== 9-HETE ==

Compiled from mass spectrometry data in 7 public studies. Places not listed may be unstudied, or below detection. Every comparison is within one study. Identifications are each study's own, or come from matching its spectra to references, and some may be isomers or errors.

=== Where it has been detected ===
HD11 cells (Gallus gallus)  1 study
blood serum (Homo sapiens)  1 study
heart left ventricle (Mus musculus)  1 study
blood serum (Mus musculus)  1 study
microglia (Mus musculus)  1 study
blood plasma (Mus musculus)  1 study

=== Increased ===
bronchoalveolar lavage fluid of C57BL/6 mice | influenza PR8 infection (19 days) vs mock (PBS, 19 days) | 3.9-fold (n=4)
bronchoalveolar lavage fluid of C57BL/6 mice | influenza PR8 infection (6 days) vs mock (PBS, 19 days) | 13-fold (n=4)
bronchoalveolar lavage fluid of C57BL/6 mice | influenza PR8 infection (9 days) vs mock (PBS, 19 days) | 18-fold (n=4)
bronchoalveolar lavage fluid of C57BL/6 mice | influenza PR8 infection (11 days) vs mock (PBS, 19 days) | 15-fold (n=4)
bronchoalveolar lavage fluid of C57BL/6 mice | influenza PR8 infection (13 days) vs mock (PBS, 19 days) | 9.4-fold (n=3)
left ventricular myocardium of male C57BL/6J mice | myocardial ischemia-reperfusion (infarct border zone) vs sham | 1.9-fold (n=8)

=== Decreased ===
chicken HD11 macrophage cells | L. reuteri LR21 treatment vs none, both with LPS | 1.9-fold (n=5)